**PI 16:0_18:2**

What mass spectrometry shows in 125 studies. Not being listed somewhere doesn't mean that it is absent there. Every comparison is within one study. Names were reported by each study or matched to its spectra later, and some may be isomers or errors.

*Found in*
blood plasma (Homo sapiens) [15 studies]
blood serum (Homo sapiens) [12 studies]
blood serum (Mus musculus) [12 studies]
liver (Mus musculus) [8 studies]
heart (Mus musculus) [5 studies]
feces (Mus musculus) [4 studies]
blood plasma (Mus musculus) [3 studies]
cecal contents (Mus musculus) [3 studies]
cultured cells (Candida albicans) [2 studies]
HCT116 cells (Homo sapiens) [2 studies]
gastrocnemius muscle (Mus musculus) [2 studies]
colon contents (Mus musculus) [2 studies]
grain (Oryza sativa) [2 studies]
blood serum (Rattus norvegicus) [2 studies]
blood serum (Sus scrofa) [2 studies]
leaf (Amaranthus caudatus) [1 study]
seed (Amaranthus caudatus) [1 study]
leaf (Amaranthus cruentus) [1 study]
seed (Amaranthus cruentus) [1 study]
leaf (Amaranthus hypochondriacus) [1 study]
seed (Amaranthus hypochondriacus) [1 study]
seed (Arabidopsis thaliana) [1 study]
rosette (Arabidopsis thaliana) [1 study]
taproot (Beta vulgaris) [1 study]
wing (Bombyx mori) [1 study]
rumen fluid (Bos taurus) [1 study]
blood serum (Bos taurus) [1 study]
seed (Camellia weiningensis) [1 study]
lung (Canis lupus familiaris) [1 study]
lung (Canis lupus familiaris with Toxocara canis) [1 study]
blood plasma (Capra hircus) [1 study]
seed (Coffea arabica) [1 study]
CHO-K1 cells (Cricetulus griseus) [1 study]
mycelium (Fusarium oxysporum) [1 study]
cecal contents (Gallus gallus) [1 study]
blood serum (Gallus gallus) [1 study]
blood (Homo sapiens) [1 study]
nasal cavity (Homo sapiens) [1 study]
NCI-H2452 cells (Homo sapiens) [1 study]
HEK293T cells (Homo sapiens) [1 study]
colorectal tumor (Homo sapiens) [1 study]
breast cancer xenograft (Homo sapiens with Mus musculus) [1 study]
breast cancer xenograft (Homo sapiens with Mus musculus with Gallus gallus) [1 study]
diabetic foot ulcer (Homo sapiens with Staphylococcus aureus) [1 study]
NCI-H460 cells (Homo sapiens) [1 study]
HEC-1-B cells (Homo sapiens) [1 study]
breast milk (Homo sapiens) [1 study]
N/TERT-1 cells (Homo sapiens) [1 study]
cortical organoids (Homo sapiens) [1 study]
saliva (Homo sapiens) [1 study]
urine (Homo sapiens) [1 study]
HepG2 cells (Homo sapiens) [1 study]
breast cancer cell lines (Homo sapiens) [1 study]
larva (Lysiphlebia japonica) [1 study]
pupa (Lysiphlebia japonica) [1 study]
colon (Macaca fascicularis) [1 study]
flower bud (Malus domestica) [1 study]
root (Monochasma savatieri) [1 study]
embryonic fibroblasts (Mus musculus) [1 study]
EO771 cells (Mus musculus) [1 study]
skin wound (Mus musculus) [1 study]
skin (Mus musculus) [1 study]
inguinal white adipose tissue (Mus musculus) [1 study]
tear fluid (Mus musculus) [1 study]
colon (Mus musculus) [1 study]
C2C12 cells (Mus musculus) [1 study]
liver tumor (Mus musculus) [1 study]
colon contents (Mus musculus with Toxoplasma gondii) [1 study]
lung (Mus musculus) [1 study]
placenta (Mus musculus) [1 study]
fetal serum (Mus musculus) [1 study]
kidney (Mus musculus) [1 study]
bone marrow-derived megakaryocytes (Mus musculus) [1 study]
megakaryocytes (Mus musculus) [1 study]
cerebral cortex (Mus musculus) [1 study]
colon contents (Mus musculus with Trichinella spiralis) [1 study]
mycelium (Penicillium italicum) [1 study]
cecal content (Rattus norvegicus) [1 study]
blood plasma (Sus scrofa) [1 study]
backfat (Sus scrofa) [1 study]
liver (Sus scrofa) [1 study]
larva (Thitarodes xiaojinensis) [1 study]
larva (Thitarodes xiaojinensis with Ophiocordyceps sinensis) [1 study]
blubber (Tursiops truncatus) [1 study]
berry (Vitis vinifera) [1 study]

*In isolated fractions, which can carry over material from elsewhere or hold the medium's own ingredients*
flight muscle, mitochondria (Drosophila melanogaster) [1 study]
Huh7 cells, Golgi apparatus (Homo sapiens) [1 study]

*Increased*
calorie restriction (fasted overnight) vs ad libitum feeding (not fasted) — blood serum of 87-week-old female C57BL/6J mice — 1.5-fold (n=8)
8 h time-restricted feeding (fasted overnight) vs ad libitum feeding (not fasted) — blood serum of 87-week-old female C57BL/6J mice — 1.5-fold (n=7)
Hypsizygus marmoreus vs none, both on a high-fat diet — feces of mice — 45-fold (n=5)
antibiotic treatment vs untreated — feces of female C57BL/6J mice — 3.6-fold (n=8)
early-stage lung adenocarcinoma tumour vs paired normal adjacent tissue — resected lung tissue from patients with early-stage lung adenocarcinoma — 2.3-fold (n=65)
FSG67 vs DMSO vehicle, both 7 days with thrombopoietin — megakaryocytes from bone marrow of C57BL/6J mice — 2.7-fold (n=3)
Triacsin C vs DMSO vehicle, both 7 days with thrombopoietin — megakaryocytes from bone marrow of C57BL/6J mice — 4.7-fold (n=3)
pupae vs 3-day-old larvae — whole bodies of the parasitoid wasp Lysiphlebia japonica dissected from cotton-melon aphids — 8.8-fold (n=6)
high light vs control light, 48 h — leaf rosettes of soil-grown Arabidopsis thaliana Columbia plants — 5.4-fold (n=3)

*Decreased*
high-fat diet vs control diet, both wild type — blood serum of 24-week-old FVB mice — 1.5-fold (n=6)
ischemia-reperfusion injury (45 days) vs uninjured, aged mice — kidneys of male C57BL/6J mice — 1.7-fold (n=3)
female vs male, both XY sex chromosomes — liver of mice — 1.6-fold (n=11)
female vs male, both XX sex chromosomes — liver of mice — 1.9-fold (n=10)
high-fat diet vs standard diet, wild type — liver of adult male C57BL/6J mice — 1.6-fold (n=5)
day 7 thrombopoietin culture vs freshly isolated day 0 — megakaryocytes from bone marrow of C57BL/6J mice — 2.7-fold (n=3)